**Positive-mode LC-MS metabolites in serum of control male Sprague-Dawley rats**

Serum was taken from untreated male Sprague-Dawley rats that served as controls in a migraine model study. It was profiled by untargeted reversed-phase LC-MS in positive ionization mode, which favours lipids with basic head groups, amines and carnitines.

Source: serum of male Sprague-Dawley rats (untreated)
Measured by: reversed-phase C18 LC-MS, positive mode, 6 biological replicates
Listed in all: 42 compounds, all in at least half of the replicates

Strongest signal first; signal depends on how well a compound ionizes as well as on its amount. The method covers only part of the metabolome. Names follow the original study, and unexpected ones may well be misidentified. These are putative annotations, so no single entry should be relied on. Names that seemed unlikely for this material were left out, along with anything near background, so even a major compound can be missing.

LPC 16:0
LPC 18:2
LPC 20:4
Tryptophan
LPC 18:0
Betaine
LPC 22:6
Glucose
CAR 2:0
LPC 16:1
LPC 17:0
S1P
LPC 15:0
LPC O-16:0
Oleamide
LPC 14:0
Cholic acid
LPC 20:1
LPC 20:2
Corticosterone
LPC O-18:1
N1-Methyl-2-pyridone-5-carboxamide
LPC 20:3
LPC 18:3
Stachydrine
LPC 20:5
3-Hydroxyanthranilic acid
Sphinganine 1-phosphate
LPC 22:4
LPE 20:4
12,13-DiHOME
1-Methylhistidine
CAR 3:0
Indole-3-acetic acid
LPE 22:6
Xanthine
Pro-Hyp
CAR 4:0;OH
CAR 10:0
Indole-3-propionic acid
Xanthurenic acid
Nicotinuric acid

Lysophosphatidylcholines with a range of fatty acyl chains dominate the list, followed by tryptophan and betaine. Corticosterone, the main glucocorticoid of rodents, is detected, as are acetylcarnitine and several other acylcarnitines.